Title: 2-Keto-gluconic acid

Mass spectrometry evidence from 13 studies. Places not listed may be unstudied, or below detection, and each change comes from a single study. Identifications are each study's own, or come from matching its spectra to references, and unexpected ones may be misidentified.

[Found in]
  leaf (Agave americana): 1 study
  cultured cells (Alexandrium sp.): 1 study
  cultured cells (Amphidinium sp.): 1 study
  cultured cells (Chaetoceros sp.): 1 study
  cultured cells (Comamonas testosteroni): 1 study
  cultured cells (Ditylum sp.): 1 study
  cultured cells (Dunaliella sp.): 1 study
  cultured cells (Emiliania huxleyi): 1 study
  colostrum (Homo sapiens): 1 study
  urine (Homo sapiens): 1 study
  whole plant (Lemna aequinoctialis): 1 study
  feces (Mus musculus): 1 study
  grain (Oryza sativa): 1 study
  cultured cells (Phaeodactylum tricornutum): 1 study
  cultured cells (Prymnesium sp.): 1 study
  urine (Rattus norvegicus): 1 study
  cultured cells (Salmonella enterica): 1 study
  tuber (Solanum tuberosum): 1 study
  whole plant (Spirodela polyrhiza): 1 study
  cultured cells (Thalassiosira sp.): 1 study

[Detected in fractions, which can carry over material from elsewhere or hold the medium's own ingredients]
  seedling, exudate (Arabidopsis thaliana): 1 study

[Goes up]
  black rice varieties vs red rice varieties, in mature unmilled grains of Asian rice (Oryza sativa) varieties: 2.8× (n=24)
  1 µM coronatine from day 23 vs untreated, harvested on day 27, in whole plants of Lemna paucicostata (Lemna aequinoctialis) grown in liquid half-strength MS medium: 1.9× (n=4)